## CAR 4:0;OH

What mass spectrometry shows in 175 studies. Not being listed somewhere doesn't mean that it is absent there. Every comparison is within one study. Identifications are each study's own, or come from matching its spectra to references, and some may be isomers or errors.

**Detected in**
* blood serum (Mus musculus)	29 studies
* blood plasma (Homo sapiens)	20 studies
* blood serum (Homo sapiens)	18 studies
* liver (Mus musculus)	15 studies
* blood serum (Rattus norvegicus)	8 studies
* blood plasma (Mus musculus)	7 studies
* feces (Homo sapiens)	5 studies
* feces (Mus musculus)	4 studies
* brain (Mus musculus)	4 studies
* urine (Homo sapiens)	3 studies
* liver (Rattus norvegicus)	3 studies
* blood serum (Gallus gallus)	2 studies
* dried blood spot (Homo sapiens)	2 studies
* breast milk (Homo sapiens)	2 studies
* cecal contents (Mus musculus)	2 studies
* gastrocnemius muscle (Mus musculus)	2 studies
* blood serum (Sus scrofa)	2 studies
* skin (Anas platyrhynchos)	1 study
* liver (Bos grunniens)	1 study
* skeletal muscle (Capra hircus)	1 study
* perilymph (Cavia porcellus)	1 study
* antler tip mesenchyme (Cervus nippon)	1 study
* cecal contents (Gallus gallus)	1 study
* cecum (Gallus gallus)	1 study
* liver (Homo sapiens)	1 study
* myometrium (Homo sapiens)	1 study
* HAP1 cells (Homo sapiens)	1 study
* MDA-MB-231 cells (Homo sapiens)	1 study
* HK-2 cells (Homo sapiens)	1 study
* colon (Homo sapiens)	1 study
* monocytes (Homo sapiens)	1 study
* synovial fluid (Homo sapiens)	1 study
* seminal plasma (Homo sapiens)	1 study
* 786-O xenograft tumor (Homo sapiens with Mus musculus)	1 study
* glioma cells (Homo sapiens)	1 study
* kidney (Homo sapiens)	1 study
* vitreous humor (Homo sapiens)	1 study
* H1975 cells (Homo sapiens)	1 study
* skin (Homo sapiens)	1 study
* patient-derived xenograft tumor (Homo sapiens with Mus musculus)	1 study
* breast tumor (Homo sapiens)	1 study
* meconium (Homo sapiens)	1 study
* leukocytes (Homo sapiens)	1 study
* uterine fluid (Homo sapiens)	1 study
* glioblastoma xenograft (Homo sapiens with Mus musculus)	1 study
* PANC-1 cells (Homo sapiens)	1 study
* pancreas (Homo sapiens)	1 study
* Panc 10.05 cells (Homo sapiens)	1 study
* ISE6 cells (Ixodes scapularis)	1 study
* ISE6 cells (Ixodes scapularis with Anaplasma phagocytophilum)	1 study
* ISE6 cells (Ixodes scapularis with Borrelia burgdorferi)	1 study
* ISE6 cells (Ixodes scapularis with Rickettsia buchneri)	1 study
* anterior insular cortex (Macaca fascicularis)	1 study
* parietal cortex (Macaca fascicularis)	1 study
* primary visual cortex (Macaca fascicularis)	1 study
* colon (Macaca fascicularis)	1 study
* lung (Mus musculus)	1 study
* testis (Mus musculus)	1 study
* heart left ventricle (Mus musculus)	1 study
* feces (Mus musculus with Rhizopus microsporus)	1 study
* hepatocellular carcinoma (Mus musculus)	1 study
* tumor-associated macrophages (Mus musculus)	1 study
* colon (Mus musculus)	1 study
* feces (Mus musculus with Saccharomyces boulardii)	1 study
* heart (Mus musculus)	1 study
* intestine (Mus musculus)	1 study
* liver tumor (Mus musculus)	1 study
* colonic contents (Mus musculus)	1 study
* stomach (Mus musculus)	1 study
* colon contents (Mus musculus)	1 study
* lens (Mus musculus)	1 study
* lens fiber cells (Mus musculus)	1 study
* epididymal white adipose tissue (Mus musculus)	1 study
* skeletal muscle (Mus musculus)	1 study
* visceral white adipose tissue (Mus musculus)	1 study
* prostate (Mus musculus)	1 study
* placenta (Mus musculus)	1 study
* fetal serum (Mus musculus)	1 study
* quadriceps muscle (Mus musculus)	1 study
* cerebral cortex (Mus musculus)	1 study
* striatum (Mus musculus)	1 study
* blood serum (Ovis aries)	1 study
* cecal contents (Rattus norvegicus)	1 study
* blood plasma (Rattus norvegicus)	1 study
* colon (Rattus norvegicus)	1 study
* feces (Rhinolophus ferrumequinum)	1 study
* placenta (Sus scrofa)	1 study
* milk (Sus scrofa)	1 study
* longissimus dorsi muscle (Sus scrofa)	1 study
* heart (Sus scrofa)	1 study
* liver (Sus scrofa)	1 study
* ileum (Sus scrofa)	1 study

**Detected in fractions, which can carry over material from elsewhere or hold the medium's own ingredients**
* cultured cells, culture medium (Gardnerella vaginalis)	1 study
* Ect1/E6E7 cells, culture medium (Homo sapiens with Gardnerella vaginalis)	1 study
* End1/E6E7 cells, culture medium (Homo sapiens)	1 study
* End1/E6E7 cells, culture medium (Homo sapiens with Gardnerella vaginalis)	1 study
* gastric cancer organoids, culture medium (Homo sapiens)	1 study
* cultured cells, culture medium (Lactobacillus crispatus)	1 study

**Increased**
* high-fat high-fructose diet vs basal diet (10 weeks), in blood plasma of male Sprague-Dawley rats: 1.7-fold (n=6)
* diabetic kidney disease vs controls, in fasting blood serum from adults: 3.5-fold (n=8)
* intratracheal LPS (8 h) vs saline, in serum of male C57BL/6 mice: 2.9-fold (n=5)
* forced-swimming fatigue vs normal control, in serum of Sprague-Dawley rats: 2.1-fold (n=3)
* calorie restriction (fasted overnight) vs ad libitum feeding (not fasted), in blood serum of 87-week-old female C57BL/6J mice: 3.9-fold (n=8)
* calorie restriction in two meals (fasted overnight) vs ad libitum feeding (not fasted), in blood serum of 87-week-old female C57BL/6J mice: 3.6-fold (n=8)
* 4 h time-restricted feeding (fasted overnight) vs ad libitum feeding (not fasted), in blood serum of 87-week-old female C57BL/6J mice: 2.3-fold (n=7)
* 8 h time-restricted feeding (fasted overnight) vs ad libitum feeding (not fasted), in blood serum of 87-week-old female C57BL/6J mice: 2.4-fold (n=7)
* stroke ipsilateral vs sham, 8 weeks, in brain tissue (cortex, hippocampus and thalamus) of male C57BL/6J mice: 1.6-fold (n=6)
* high-fat diet vs standard diet, NQO1 transgenic, in epididymal white adipose tissue of adult male C57BL/6J mice: 2.3-fold (n=5)
* NAT16 overexpression vs mock, in wild-type cells, in human HAP1 cells: 1.8-fold (n=5)
* ccRCC tumour vs adjacent normal kidney, in surgically resected human kidney tissue from clear cell renal cell carcinoma patients: 3.7-fold (n=11)
* postnatal day 3 vs embryonic day 18, in lenses of wild-type C57BL/6J mice: 2.9-fold (n=4)
* LPS-induced acute lung injury vs PBS, in lung tissue of mice: 3.3-fold (n=10)
* IACS-010759 vs untreated, IACS-responsive PDX, in xenografts in Swiss nude mice of an IACS-010759-responsive patient-derived ER+ breast cancer bone metastasis model: 4-fold (n=5)
* high-fat diet vs standard diet, NQO1 transgenic, in skeletal muscle of adult male C57BL/6J mice: 1.5-fold (n=5)
* embryonic day 21 vs embryonic day 15, in skin of female Yulin black duck embryos: 4.9-fold (n=6)
* acute wound edge day 7 vs unwounded skin, in skin biopsies from the lower leg of older human adults: 2-fold (n=13)
* chronic venous ulcer edge vs unwounded skin, in skin biopsies from the lower leg of older human adults: 3.6-fold (n=9)
* high-fat diet vs standard diet, wild type, in visceral white adipose tissue of adult male C57BL/6J mice: 1.8-fold (n=5)
* high-fat diet vs standard diet, NQO1 transgenic, in visceral white adipose tissue of adult male C57BL/6J mice: 1.6-fold (n=5)

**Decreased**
* oxymatrine 160 mg/kg (8 weeks) vs untreated, both on high-fat diet, in serum of Sprague-Dawley rats: 3.7-fold (n=6)
* Charles River (hyperparasitemia-susceptible) vs Jackson (resistant) vendor mice, in blood serum of 7-week-old female C57BL/6 mice: 1.8-fold (n=6)
* end-stage renal disease vs healthy, in blood serum of adults: 2.5-fold (n=68)
* DSS-induced colitis vs healthy, in colonic contents of male C57BL/6 mice: 2.9-fold (n=8)
* co-culture with cancer-associated fibroblasts vs organoids alone, untreated, in culture supernatant of patient-derived gastric cancer organoids co-cultured on chip with cancer-associated fibroblasts vs culture supernatant of patient-derived gastric cancer organoids on chip: 2.7-fold (n=4)
* myocardial ischemia-reperfusion (infarct border zone) vs sham, in left ventricular myocardium of male C57BL/6J mice: 3.6-fold (n=8)
* FACS sorting vs directly pelleted, in thioglycollate-elicited peritoneal macrophages of 12-week-old C57BL/6 mice: 2.3-fold (n=5)
* embryonic day 27 vs embryonic day 21, in skin of female Yulin black duck embryos: 2.9-fold (n=6)